Title: Catechin gallate

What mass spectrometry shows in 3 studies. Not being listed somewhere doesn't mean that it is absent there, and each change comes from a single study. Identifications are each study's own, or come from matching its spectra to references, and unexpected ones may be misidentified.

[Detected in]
- leaf (Camellia sinensis) [1 study]
- tea infusion (Camellia sinensis) [1 study]
- leaf (Tetracera poggei) [1 study]